Fecal metabolites of cognitively healthy Chinese adults (negative-mode LC-MS)

Stool was collected from community-dwelling adults in Shanghai with normal cognitive scores and no memory complaints. They were the control group of a study tracing gut metabolism across subjective cognitive decline, mild cognitive impairment and Alzheimer's disease. The samples were frozen soon after collection, extracted with methanol and profiled by untargeted reverse-phase LC-MS in negative ion mode.

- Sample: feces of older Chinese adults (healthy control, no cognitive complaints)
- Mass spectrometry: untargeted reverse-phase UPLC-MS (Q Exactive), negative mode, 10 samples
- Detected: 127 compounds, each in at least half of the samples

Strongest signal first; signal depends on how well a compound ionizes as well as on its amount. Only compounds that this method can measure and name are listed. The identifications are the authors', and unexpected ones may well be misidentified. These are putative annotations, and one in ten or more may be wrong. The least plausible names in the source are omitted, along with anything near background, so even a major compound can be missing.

- Deoxycholic acid
- Cholic acid
- Xanthine
- Chenodeoxycholic acid
- LPE 16:0
- Stercobilin
- 12-Ketochenodeoxycholic acid
- Glutamic acid
- 3-(3-Hydroxyphenyl)propanoic acid
- Malic acid
- N-Acetylglutamic acid
- N-Acetylaspartic acid
- Thymidine
- Inosine
- Glucuronic acid
- Aspartic acid
- Taurine
- Phenylalanine
- N-Acetylneuraminic acid
- Uridine
- Xanthosine
- Dodecanedioic acid
- Azelaic acid
- Glucose
- Orotic acid
- 7alpha-Hydroxy-3-oxo-5beta-cholan-24-oic acid
- LPE 18:1
- LPE 18:2
- gamma-Glu-Val
- Deoxyuridine
- 2-Hydroxyglutaric acid
- 2-Hydroxy-3-methylpentanoic acid
- 4-Hydroxyphenyllactic acid
- Suberic acid
- Sebacic acid
- Ile-Val
- Picolinic acid
- 1-Methylxanthine
- p-Cresol sulfate
- Gly-Leu
- 5-Methyluridine
- Riboflavin
- gamma-Glu-Ile
- Tryptophan
- Dihydrocaffeic acid
- 1,7-Dimethyluric acid
- Adipic acid
- gamma-Glu-Leu
- 3-Hydroxy-3-methylglutaric acid
- LPE 14:0
- 13-HODE
- Glutamine
- Ala-Ala
- Thr-Ile
- Thr-Leu
- Gly-Val
- Guanosine
- Asn-Ile
- Ala-Ile
- 2-Hydroxy-3-methylbutyric acid
- Leu-Leu
- Ser-Ile
- N-Acetylleucine
- Ser-Leu
- Ala-Leu
- gamma-Glu-Gly
- N-Acetylalanine
- N-Acetylvaline
- gamma-Glu-Glu
- N-Acetylproline
- 5-Aminopentanoic acid
- Gly-Phe
- 2-Aminoadipic acid
- 4-Hydroxybenzoic acid
- Indolelactic acid
- N-Acetylmuramic acid
- Thr-Ala
- 3,4-Dihydroxyphenylacetic acid
- N-Acetyltyrosine
- Enterodiol
- Val-Phe
- 3-Hydroxycinnamic acid
- Thr-Phe
- Protocatechuic acid
- Vanillic acid
- gamma-Glu-Tyr
- Rhamnose
- N-Acetylornithine
- Asn-Val
- Theophylline
- Genistein
- Ala-Val
- Ile-Gln
- Glucosamine
- N-Acetylglutamine
- N2-Acetyllysine
- 3-Ureidopropionic acid
- Phenol sulfate
- Dihydroferulic acid
- Ala-Phe
- Acetylglycine
- 4-Hydroxyphenylacetic acid
- Phenylacetylglutamine
- Asp-Pro
- Caffeoylquinic acid
- Catechin
- Pyridoxal
- 5-Hydroxytryptophan
- 4-Hydroxyproline
- Arg-Ile
- Sorbitol
- Asn-Phe
- Phenylpyruvic acid
- N-Acetylhistidine
- Asp-Tyr
- gamma-Glu-Ala
- Arginine
- Guanine
- Imidazolelactic acid
- Ile-Glu
- Indoxyl sulfate
- Ala-Pro
- 3-Hydroxydodecanoic acid
- 2-Methylbutyric acid
- Phe-Asn
- Arabitol
- Nicotinamide

Bile acids dominate the top of the list. The secondary bile acid deoxycholic acid, made by gut bacteria from cholic acid, ranks above its primary precursor, and stercobilin, a bacterial breakdown product of bilirubin, is also prominent. Many lower entries are microbial or dietary products, such as hydroxyphenylpropanoic and dihydrocaffeic acids, enterodiol, genistein and catechin, along with many short peptides left from protein digestion.